**Mouse kidney metabolites after unilateral ischemia-reperfusion versus sham surgery, day 10 (negative ion mode)**

The right kidney of male C57BL/6 mice was made ischemic for 45 minutes by clamping its pedicle and then reperfused. Sham-operated mice were the comparison, and the injured mice received daily vehicle injections from day 3. Kidney tissue was extracted with methanol and profiled by untargeted liquid chromatography-mass spectrometry 10 days after surgery. This model is used to study how acute kidney injury progresses to chronic kidney disease.

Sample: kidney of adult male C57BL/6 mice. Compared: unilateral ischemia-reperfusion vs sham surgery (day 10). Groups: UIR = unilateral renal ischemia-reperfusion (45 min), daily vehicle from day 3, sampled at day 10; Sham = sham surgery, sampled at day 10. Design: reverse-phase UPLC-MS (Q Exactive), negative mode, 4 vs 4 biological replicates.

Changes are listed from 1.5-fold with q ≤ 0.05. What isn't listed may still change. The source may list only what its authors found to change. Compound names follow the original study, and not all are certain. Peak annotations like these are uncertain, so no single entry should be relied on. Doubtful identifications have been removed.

Of 24 compounds tested, 3 were higher and 13 lower in “UIR” than in “Sham”.

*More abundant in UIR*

| Compound | Fold | Same direction in |
| --- | --- | --- |
| Citric acid | 3.4-fold | 4/4 |
| N-Glycolylneuraminic acid | 2.8-fold | 4/4 |
| Citrulline | 2.1-fold | 4/4 |

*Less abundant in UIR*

| Name | Fold | Same direction in |
| --- | --- | --- |
| Inosine | 9.9-fold | 4/4 |
| 4-Pyridoxic acid | 8-fold | 4/4 |
| FAD | 7.2-fold | 4/4 |
| ADP | 6.9-fold | 2/2 |
| FMN | 4.6-fold | 4/4 |
| Docosahexaenoic acid | 4.2-fold | 4/4 |
| Anserine | 3.9-fold | 4/4 |
| Adenosine | 3.9-fold | 4/4 |
| Ribulose 5-phosphate | 3.3-fold | 4/4 |
| Adenine | 3.2-fold | 4/4 |
| Hypoxanthine | 1.8-fold | 4/4 |
| Pseudouridine | 1.8-fold | 4/4 |
| Arachidonic acid | 1.6-fold | 4/4 |

Purine nucleosides and bases (inosine, adenosine, adenine, hypoxanthine), ADP and the flavin cofactors FAD and FMN are all lower in the injured kidneys, while citric acid and citrulline are higher. The injured organ at this stage contains fewer tubular cells and more infiltrating and fibrotic tissue, so shifts in cell composition contribute to these differences. The compounds listed were those that differed between groups, not a complete survey.